## Serum metabolites of mice with cerulein-induced acute pancreatitis (negative-mode LC-MS)

Acute pancreatitis was induced in C57BL/6 mice with cerulein, a cholecystokinin analogue that overstimulates pancreatic acinar cells at high doses. These mice received no probiotic. Their blood serum was profiled by untargeted reverse-phase LC-MS in negative ion mode.

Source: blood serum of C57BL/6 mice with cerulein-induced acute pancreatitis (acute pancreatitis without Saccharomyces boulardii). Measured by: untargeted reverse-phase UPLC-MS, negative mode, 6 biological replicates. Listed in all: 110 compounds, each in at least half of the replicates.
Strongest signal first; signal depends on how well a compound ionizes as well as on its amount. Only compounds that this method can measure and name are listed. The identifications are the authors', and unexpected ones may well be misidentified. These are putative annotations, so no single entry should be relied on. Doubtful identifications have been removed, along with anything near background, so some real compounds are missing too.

1. LPC 18:2
2. LPC 16:0
3. LPC 22:6
4. LPC 18:0
5. LPC 20:4
6. Docosahexaenoic acid
7. LPE 18:0
8. LPE 20:4
9. LPC 18:1
10. LPC 18:3
11. LPI 18:0
12. LPC O-16:0
13. PI 16:0_18:2
14. Gondoic acid
15. LPE 16:0
16. LPE P-16:0
17. LPC 20:3
18. LPC 22:5
19. LPC 15:0
20. LPC O-18:1
21. 9-HODE
22. LPC 14:0
23. FA 20:5
24. LPC 17:0
25. Cholic acid
26. LPC 16:1
27. 3-Hydroxybutyric acid
28. Phenol sulfate
29. Catechol sulfate
30. Indoxyl sulfate
31. Uric acid
32. LPE 18:1
33. Daidzein 4'-sulfate
34. LPC P-16:0
35. Thymidine
36. 2-Hydroxy-3-methylbutyric acid
37. Glucose
38. Citric acid
39. Ketoleucine
40. LPE P-18:1
41. Tryptophan
42. FA 22:5
43. Glutamine
44. Palmitic acid
45. p-Cresol sulfate
46. FA 20:3
47. LPC 22:4
48. LPI 18:2
49. Indolelactic acid
50. Bilirubin  found in 5 of 6
51. Azelaic acid
52. LPC 20:2
53. alpha-Linolenic acid
54. Hydroxyisocaproic acid
55. 2-Oxoglutaric acid
56. Inosine
57. Pantothenic acid
58. N-Acetyltryptophan
59. Deoxyuridine
60. Stearic acid
61. Palmitoleic acid
62. Pyroglutamic acid
63. 3-Methyl-2-oxobutanoic acid
64. N-Acetylphenylalanine
65. Hexanoylglycine
66. Tauroursodeoxycholic acid
67. Succinic acid
68. Glutamic acid
69. FA 20:2
70. N-Acetylvaline
71. Phenylalanine
72. N-Palmitoyltaurine
73. Phenylacetylglycine
74. LPE 22:5
75. alpha-Muricholic acid
76. Histidine
77. 3-(3-Hydroxyphenyl)propanoic acid
78. Isobutyrylglycine
79. Uridine
80. Arginine
81. Hydroxyphenyllactic acid
82. MG 18:1
83. 3-Hydroxyoctanoic acid
84. Glutaric acid
85. 4-Pyridoxic acid
86. N-Lactoyl-phenylalanine
87. Phenylpropionylglycine
88. Isovalerylglycine
89. Cysteine-glutathione disulfide
90. Tyrosine
91. Thyroxine
92. Dodecanedioic acid
93. omega-Muricholic acid
94. Glycerol 3-phosphate
95. N-Acetyltyrosine
96. Myristic acid
97. Glycerophosphoglycerol
98. Palmitoylethanolamide
99. Heptadecanoic acid
100. N-Acetylalanine
101. Fumaric acid
102. Lysine
103. cis-Aconitic acid
104. N-Acetylmethionine
105. MG 18:0
106. Glu-Gly
107. 3-Hydroxymyristic acid
108. CAR 16:1
109. 11-Dehydrocorticosterone
110. Dihydroxyeicosatrienoic acid  found in 5 of 6

Lysophosphatidylcholines (LPC 18:2, 16:0, 22:6) dominate, with docosahexaenoic acid and lysophosphatidylethanolamines next. Host-processed gut microbial metabolites such as indoxyl sulfate, p-cresol sulfate and phenol sulfate are detected, and daidzein 4'-sulfate reflects soy in the chow.